# TG 50:2

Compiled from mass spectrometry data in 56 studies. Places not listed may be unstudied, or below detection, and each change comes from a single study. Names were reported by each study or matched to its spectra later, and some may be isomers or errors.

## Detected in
* blood plasma (Homo sapiens) | 8 studies
* blood serum (Homo sapiens) | 3 studies
* liver (Mus musculus) | 3 studies
* seedling (Arabidopsis thaliana) | 1 study
* young adult (Caenorhabditis elegans) | 1 study
* adult (Caenorhabditis elegans) | 1 study
* cultured cells (Chaetoceros tenuissimus) | 1 study
* seed (Chenopodium album) | 1 study
* seed (Chenopodium formosanum) | 1 study
* seed (Chenopodium quinoa) | 1 study
* head (Drosophila melanogaster) | 1 study
* cultured cells (Emiliania huxleyi) | 1 study
* blood plasma (Gadus morhua) | 1 study
* cultured cells (Gephyrocapsa oceanica) | 1 study
* blood (Homo sapiens) | 1 study
* Huh7 cells (Homo sapiens) | 1 study
* HEK293T cells (Homo sapiens) | 1 study
* skeletal muscle (Homo sapiens) | 1 study
* heart left ventricle (Homo sapiens) | 1 study
* neuroblastoma PDX-derived organoid cells (Homo sapiens) | 1 study
* urine (Homo sapiens) | 1 study
* breast milk (Homo sapiens) | 1 study
* colorectal cancer organoids (Homo sapiens) | 1 study
* THP-1 macrophages (Homo sapiens) | 1 study
* esophageal squamous cell carcinoma cells (Homo sapiens) | 1 study
* OVCAR-8 cells (Homo sapiens) | 1 study
* monocyte-derived macrophages (Homo sapiens with Mycobacterium tuberculosis) | 1 study
* embryonic fibroblasts (Mus musculus) | 1 study
* gastrocnemius muscle (Mus musculus) | 1 study
* C2C12 cells (Mus musculus) | 1 study
* heart (Mus musculus) | 1 study
* inner ear (Mus musculus) | 1 study
* blood plasma (Mus musculus) | 1 study
* brown adipose tissue (Mus musculus) | 1 study
* bone marrow-derived megakaryocytes (Mus musculus) | 1 study
* alveolar macrophages (Mus musculus) | 1 study
* cultured cells (Mycolicibacterium smegmatis) | 1 study
* ovary (Mytilus edulis) | 1 study
* testis (Mytilus edulis) | 1 study
* left ventricle (Papio anubis) | 1 study
* liver (Rattus norvegicus) | 1 study
* cultured cells (Saccharomyces cerevisiae) | 1 study
* cultured cells (Schizosaccharomyces pombe) | 1 study
* leaf (Solanum lycopersicum) | 1 study
* berry (Vitis vinifera) | 1 study
* leaf (Zea mays) | 1 study
* ocean water column (microbial community) | 1 study

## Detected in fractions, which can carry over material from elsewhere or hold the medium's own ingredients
* liver, microsomes (Gadus morhua) | 1 study
* Huh7 cells, Golgi apparatus (Homo sapiens) | 1 study
* skin surface, fingerprint residue (Homo sapiens) | 1 study
* blood plasma, very-low-density lipoproteins (Homo sapiens) | 1 study
* brain, synaptic junctions (Mus musculus) | 1 study

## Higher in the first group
* ob/ob vs wild type, both on high-fat diet, in blood plasma of male C57BL/6J background mice: 2.1-fold (n=9)
* 4 h after high-carbohydrate breakfast vs fasted baseline, in blood plasma of healthy adult volunteers: 1.7-fold (n=10)
* day 7 vs day 1 of megakaryocyte differentiation, in megakaryocytes differentiated in culture with thrombopoietin from bone marrow cells of C57BL/6J mice: 4.6-fold (n=3)
* brown adipocyte-like differentiation (96 h) vs undifferentiated, wild type, in mouse C2C12 cells: 1.9-fold (n=3)
* day 7 thrombopoietin culture vs freshly isolated day 0, in megakaryocytes from bone marrow of C57BL/6J mice: 3.6-fold (n=3)
* ahp2,3,5 triple mutant vs wild type, without NaCl, in whole 11-day-old Arabidopsis thaliana seedlings grown on agar plates: 5.3-fold (n=5)
* arr1,10,12 triple mutant vs wild type, without NaCl, in whole 11-day-old Arabidopsis thaliana seedlings grown on agar plates: 2.1-fold (n=5)
* ahp2,3,5 triple mutant vs wild type, both 200 mM NaCl for 24 h, in whole 11-day-old Arabidopsis thaliana seedlings grown on agar plates: 2.9-fold (n=5)
* arr1,10,12 triple mutant vs wild type, both 200 mM NaCl for 24 h, in whole 11-day-old Arabidopsis thaliana seedlings grown on agar plates: 1.7-fold (n=5)

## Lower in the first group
* high-fat diet vs chow, wild type, in blood plasma of male C57BL/6J background mice: 3.2-fold (n=9)
* high-fat diet vs chow, ob/ob, in blood plasma of male C57BL/6J background mice: 2-fold (n=7)
* TOFA (8 h) vs DMSO, in SV40 large T-immortalized mouse embryonic fibroblasts: 2.6-fold (n=3)
* TOFA plus erastin vs erastin alone (8 h), in SV40 large T-immortalized mouse embryonic fibroblasts: 3.9-fold (n=3)
* OPC-163493 2 mg/kg/day (2 weeks) vs vehicle, both on a high-fat diet, in liver of high-fat-diet-fed Sprague Dawley rats: 7-fold (n=18)

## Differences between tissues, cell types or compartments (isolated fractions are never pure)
* ovary vs testis, in Mytilus edulis: 5.8-fold higher (n=43)